Metabolites detected in human faeces from people with colorectal cancer and controls (negative ion mode)

Stool samples were collected from people with colorectal cancer and from participants at high or low risk of the disease. They were extracted with cold 80% methanol and profiled by untargeted liquid chromatography–tandem mass spectrometry in negative ion mode. Faeces contain a mix of undigested diet, host secretions such as bile, and products of the gut bacteria. This study set out to relate such metabolites to the plasmids carried by those bacteria.

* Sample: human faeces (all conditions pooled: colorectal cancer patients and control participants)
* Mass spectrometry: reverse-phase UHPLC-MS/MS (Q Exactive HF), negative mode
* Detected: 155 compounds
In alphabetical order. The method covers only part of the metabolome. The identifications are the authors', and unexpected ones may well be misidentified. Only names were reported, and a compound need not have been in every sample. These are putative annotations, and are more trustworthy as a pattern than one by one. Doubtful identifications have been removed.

* 1,3,7-Trimethyluric acid
* 1,7-Dimethyluric acid
* 1-Methyluric acid
* 1-Methylxanthine
* 12,13-DiHOME
* 13-HODE
* 2'-Deoxyinosine
* 2-Hydroxy-3-methylbutyric acid
* 2-Hydroxybutyric acid
* 2-Hydroxyglutaric acid
* 2-Hydroxyisocaproic acid
* 2-Hydroxyphenylacetic acid
* 2-Hydroxyvaleric acid
* 2-Oxobutanoic acid
* 2-Oxoglutaric acid
* 3,7-Dimethyluric acid
* 3-Hydroxy-3-methylglutaric acid
* 3-Hydroxyanthranilic acid
* 3-Hydroxybenzoic acid
* 3-Hydroxybutyric acid
* 3-Hydroxydecanoic acid
* 3-Hydroxymyristic acid
* 4-Acetamidobutanoic acid
* 4-Ethylphenol
* 4-Hydroxybenzoic acid
* 4-Hydroxyphenyllactic acid
* 4-Pyridoxic acid
* 7-Ketolithocholic acid
* 9,10-DiHOME
* Acetylglycine
* Ala-Leu
* Arabinose
* Arabitol
* Arachidic acid
* Arachidonic acid
* Asparagine
* Azelaic acid
* Caffeic acid
* Capric acid
* Caprylic acid
* Chenodeoxycholic acid
* cis-Aconitic acid
* Citric acid
* Citrulline
* Deoxycholic acid
* Deoxycytidine
* Deoxyguanosine
* Deoxyuridine
* Desaminotyrosine
* Dihomo-gamma-linolenic acid
* Docosahexaenoic acid
* Docosapentaenoic acid
* FA 20:1
* FA 20:2
* FA 22:5
* Ferulic acid
* FMN
* Fructose
* Galacturonic acid
* gamma-Glu-Leu
* Genistein
* Gluconic acid
* Glucose
* Glucuronic acid
* Glutamic acid
* Glutamine
* Gly-Tyr
* Glyceric acid
* Glycerol 3-phosphate
* Glycocholic acid
* Glycodeoxycholic acid
* Glycolithocholic acid
* GMP
* Guanosine
* Hexadecanedioic acid
* Homovanillic acid
* Hydrocinnamic acid
* Imidazolelactic acid
* Indolelactic acid
* Indoxyl sulfate
* Isobutyrylglycine
* Isovalerylglycine
* Kaempferol
* Ketoleucine
* Lactose
* Lauric acid
* Leu-Pro
* Lithocholic acid
* Lithocholic acid 3-sulfate
* LPA 18:1
* LPA 18:2
* LPC 14:0
* LPC 15:0
* LPC 16:0
* LPC 16:1
* LPC 17:0
* LPC 18:0
* LPC 18:1
* LPC 18:2
* LPC 20:4
* LPC 22:6
* LPE 14:0
* LPE 18:0
* LPE 18:1
* LPE 18:2
* LPE 20:4
* LPE 22:6
* LPG 16:0
* LPI 16:0
* Lysine
* Malic acid
* Malonic acid
* Maltotetraose
* Maltotriose
* Mannose
* Methionine sulfoxide
* Methylmalonic acid
* Methylsuccinic acid
* N-Acetylalanine
* N-Acetylasparagine
* N-Acetylaspartic acid
* N-Acetylgalactosamine
* N-Acetylglucosamine
* N-Acetylglutamic acid
* N-Acetylmethionine
* N-Acetylneuraminic acid
* N-Acetylphenylalanine
* N-Acetyltryptophan
* N-Acetyltyrosine
* N-Acetylvaline
* Naringenin
* Orotic acid
* Palmitic acid
* Pentadecanoic acid
* Phenylacetylglutamine
* Phenylpyruvic acid
* Picolinic acid
* Pimelic acid
* Pseudouridine
* Quercetin
* Quinic acid
* Riboflavin
* Ribose
* Salicylic acid
* Serine
* Stearic acid
* Suberic acid
* Succinic acid
* Threonine
* Tryptophan
* UMP
* Uric acid
* Uridine
* Valeric acid
* Xanthosine

The list spans host-derived primary bile acids such as chenodeoxycholic and glycocholic acid and the secondary bile acids that gut bacteria make from them, including deoxycholic, lithocholic and 7-ketolithocholic acid. Diet is also evident: there are plant polyphenols (quercetin, kaempferol, naringenin, genistein) and breakdown products of caffeine, namely 1-methylxanthine and methyluric acids. The names come from all samples pooled, so a compound listed here need not be present in every participant.